# Metabolites in the third leaf of saline-alkali-stressed oat (Avena sativa) cultivar BY14

The third leaf, which is younger than the first, was collected from oat plants of cultivar BY14 52 days after sowing. BY14 is described as tolerant of saline-alkali stress, which was applied from day 37. Leaf extracts were profiled by widely targeted LC-MS/MS against a predefined panel of compounds.

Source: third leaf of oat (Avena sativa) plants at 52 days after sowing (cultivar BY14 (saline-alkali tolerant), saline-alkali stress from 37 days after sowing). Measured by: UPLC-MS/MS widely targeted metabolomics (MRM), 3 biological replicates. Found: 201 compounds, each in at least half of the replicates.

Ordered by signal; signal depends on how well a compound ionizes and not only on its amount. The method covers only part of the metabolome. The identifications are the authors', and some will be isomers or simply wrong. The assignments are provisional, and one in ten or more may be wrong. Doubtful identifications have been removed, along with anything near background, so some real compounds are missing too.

alpha-Linolenic acid (tentative); Phenylalanine; Stearic acid; Isoleucine (tentative); Galactinol; Adenosine (tentative); Citric acid; Malic acid; LPC 18:1 (tentative); Sucrose (tentative).
Glutathione; Guanosine (tentative); Proline (tentative); MG 18:3; MG 18:3 (tentative); LPE 18:3 (tentative); Pantothenic acid; Trp-Pro; LPE 18:2; Phe-Pro.
S-Adenosylmethionine; Adenine (tentative); Riboflavin; LPE 18:2 (tentative); LPE 16:0; Isocitric acid (tentative); Tyr-Pro; FMN; Leu-Ala; Xanthosine.
Guanine (tentative); Nicotinamide; 3-Phosphoglyceric acid; IMP; Pro-Glu; Aspartic acid (tentative); Glutathione disulfide; Leu-Asp; gamma-Glu-Phe (tentative); Pro-Leu.
Biotin; Lys-Gly; Azelaic acid; Tryptophan; 5'-Methylthioadenosine; LPE 18:3; 5'-O-beta-D-Glucosylpyridoxine; Lysine; NAD+; Tyr-Leu.
Val-Leu; Pyridoxine; UDP-glucose; Leu-Phe; Methionine; Tyr-Gly (tentative); Ile-Phe; Tyrosine (tentative); Ser-Ile; S-Adenosylhomocysteine.
Shikimic acid; Gluconic acid; Leu-Ile (tentative); Val-Pro; LPC 16:0; Leu-Leu (tentative); Val-Phe; Nicotinic acid; Glycerophosphoglycerol; Traumatic acid.
Pro-Asp; Thr-Pro; LPC 18:3; Citramalic acid; Raffinose (tentative); MG 18:2; Pro-Pro; Phe-Ala; Leu-Gly (tentative); AMP (tentative).
Phe-Thr; Ile-Gly; Maltotriose; Val-Trp; Pro-Phe; Uracil; Phe-Ser; ADP-ribose; Glucose 1-phosphate (tentative); UDP-xylose.
Sedoheptulose 7-phosphate; Nicotinic acid ribonucleoside; Inosine (tentative); Glucose 6-phosphate (tentative); gamma-Glu-Leu (tentative); Ala-Phe; Succinic acid (tentative); gamma-Glu-Ile (tentative); Dehydroascorbic acid; GMP.
2-Isopropylmalic acid; Ser-Trp; ADP (tentative); cis-Aconitic acid; Pyroglutamic acid; Fructose 6-phosphate (tentative); Lys-Tyr; Pro-Arg; Fumaric acid; Behenic acid.
LPC 18:2 (tentative); LPE 18:1 (tentative); Ala-Pro; Val-Tyr; Lauric acid; Pyridoxal; Ile-Trp; Thr-Trp; Glyceric acid; 2-Oxoglutaric acid.
3-Hydroxy-3-methylglutaric acid; Leu-Thr; UMP; Phosphoenolpyruvic acid; Glycine; Threonic acid; 3-Dehydroshikimic acid; Kestose; Shikimate 3-phosphate; LPG 16:0.
Uridine; 9,12,13-TriHOME; Met-Phe; Thr-Leu; N-Acetylglutamic acid; Sucrose 6-phosphate; Phosphoglycolic acid; Ornithine; Galactose (tentative); Thr-Tyr.
4-Hydroxy-8-sphingenine; Quinic acid; Ribulose 5-phosphate; myo-Inositol; Fructose (tentative); Glucose (tentative); 13-HOTrE; Dihydroxyacetone phosphate; Pro-Ala; 12-Hydroxyjasmonic acid glucoside.
9,10,13-TriHOME; 13-HODE (tentative); Dehydrophytosphingosine; NADP+; Glyceraldehyde 3-phosphate; Lys-Ala; Phe-Phe; DGMG 18:3; Lys-Phe; 9-HODE.
Digalactosylglycerol; UDP-N-acetylglucosamine; 9-OxoODE (tentative); Thr-Thr; Leu-Arg; Fructose 1,6-bisphosphate; Galacturonic acid (tentative); MG 16:0; CDP-choline; 9-HOTrE (tentative).
Ser-Lys; Abscisic acid; 3-Methyl-2-oxovaleric acid (tentative); Lys-Asp (tentative); 3'-AMP; 12,13-DiHOME; Val-His; Palmitic acid; UDP; Met-Thr.
ATP; Xylose (tentative); Arabinose (tentative); 1-Aminocyclopropanecarboxylic acid; Lys-Asn; MG 18:0; Rhamnose; 4'-Phosphopantothenic acid; Uric acid; 9,10-EpOME.
UDP-glucuronic acid; Thiamine pyrophosphate; Trp-His; Phosphoserine; FA 16:1 (tentative); ADP-glucose; Xanthine; Jasmonic acid; Phylloquinone; Ribose.
12-Hydroxyjasmonoyl isoleucine.

High-ranking compounds include phenylalanine, isoleucine, galactinol, sucrose, citric and malic acid, and nucleosides such as adenosine and guanosine, together with free fatty acids and lysophospholipids. Signal intensity reflects ionization efficiency as well as amount, so comparisons between different compounds should be made with caution.